Title: LPS 16:0

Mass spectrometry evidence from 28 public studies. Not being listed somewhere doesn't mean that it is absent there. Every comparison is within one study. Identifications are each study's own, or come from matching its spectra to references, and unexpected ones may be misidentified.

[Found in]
• liver (Mus musculus) — 2 studies
• mycelium (Aspergillus fumigatus) — 1 study
• cultured cells (Candida albicans) — 1 study
• uterus (Capra hircus) — 1 study
• hepatopancreas (Eriocheir sinensis) — 1 study
• feces (Homo sapiens) — 1 study
• HK-2 cells (Homo sapiens) — 1 study
• 786-O xenograft tumor (Homo sapiens with Mus musculus) — 1 study
• Ramos cells (Homo sapiens) — 1 study
• H9 embryonic stem cells (Homo sapiens) — 1 study
• bone marrow-derived dendritic cells (Mus musculus) — 1 study
• testis (Mus musculus) — 1 study
• colon contents (Mus musculus) — 1 study
• colon (Mus musculus) — 1 study
• feces (Mus musculus) — 1 study
• subcutaneous adipose tissue (Mus musculus) — 1 study
• stomach (Mus musculus) — 1 study
• inner ear (Mus musculus) — 1 study
• lens fiber cells (Mus musculus) — 1 study
• epididymal white adipose tissue (Mus musculus) — 1 study
• skeletal muscle (Mus musculus) — 1 study
• visceral white adipose tissue (Mus musculus) — 1 study
• embryonic stem cells (Mus musculus) — 1 study
• bone marrow stromal cells (Mus musculus) — 1 study
• cecal content (Rattus norvegicus) — 1 study
• cultured cells (Saccharomyces cerevisiae) — 1 study
• larva (Tenebrio molitor) — 1 study
• hindgut (microbial community with Bombus terrestris) — 1 study

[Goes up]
• lenses of wild-type C57BL/6J mice; postnatal day 3 vs embryonic day 18: 2.7-fold (n=4)

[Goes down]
• donor T follicular helper cells sorted from spleens of mouse recipients 8 days after LCMV infection; Acaca deficiency vs control, day 8 after LCMV infection: 1.6-fold (n=4)